5-p-Coumaroylquinic acid

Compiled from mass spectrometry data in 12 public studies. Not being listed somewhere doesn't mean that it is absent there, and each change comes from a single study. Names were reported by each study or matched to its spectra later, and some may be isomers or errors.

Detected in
tea infusion (Camellia sinensis)  1 study
shoot apical meristem (Carica papaya)  1 study
leaf (Epimedium brevicornu)  1 study
leaf (Epimedium brevicornu with Aspergillus cristatus)  1 study
floral nectar (Eriobotrya japonica)  1 study
leaf (Kandelia obovata)  1 study
leaf (Nicotiana tabacum)  1 study
flower (Oldenlandia corymbosa)  1 study
fruit (Oldenlandia corymbosa)  1 study
leaf (Oldenlandia corymbosa)  1 study
flower (Oldenlandia diffusa)  1 study
fruit (Oldenlandia diffusa)  1 study
leaf (Oldenlandia diffusa)  1 study
stem (Oldenlandia diffusa)  1 study
leaf (Solanum lycopersicum)  1 study
root tip (Solanum lycopersicum)  1 study
shoot (Solanum tuberosum)  1 study
leaf (Zea mays)  1 study

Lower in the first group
50 vs 30 days after pollination [embryos of developing Juglans mandshurica fruit]: 7x (n=3)
70 vs 30 days after pollination [embryos of developing Juglans mandshurica fruit]: 59x (n=3)
90 vs 30 days after pollination [embryos of developing Juglans mandshurica fruit]: 470x (n=3)
50 vs 30 days after pollination [exocarp of developing Juglans mandshurica fruit]: 1.7x (n=3)
loquat honey vs loquat nectar [mature loquat (Eriobotrya japonica) honey made by honey bees vs floral nectar of loquat (Eriobotrya japonica)]: 61x (n=3)
post-herbivory (6 weeks after leaf beetle feeding) vs no herbivory [surface-sterilized leaves of field-grown Camellia sinensis (cultivar Zhuyeqi) tea plants]: 2.1x (n=3)
after vs before solid-state fermentation with Aspergillus cristatus [Epimedium brevicornu leaf material for solid-state fermentation]: 4.3x (n=3)

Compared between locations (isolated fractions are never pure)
flower vs leaf [Oldenlandia corymbosa]: 1.7x higher (n=6)
flower vs leaf [Oldenlandia diffusa]: 1.8x lower (n=6)
fruit vs flower [Oldenlandia corymbosa]: 6.6x lower (n=6)
fruit vs flower [Oldenlandia diffusa]: 5.7x lower (n=6)
leaf vs root [Oldenlandia corymbosa]: quantified only in O. corymbosa leaf (n=6)
leaf vs root [Oldenlandia diffusa]: 950x higher (n=6)
stem vs root [Oldenlandia corymbosa]: quantified only in O. corymbosa stem (n=6)
stem vs root [Oldenlandia diffusa]: 63x higher (n=6)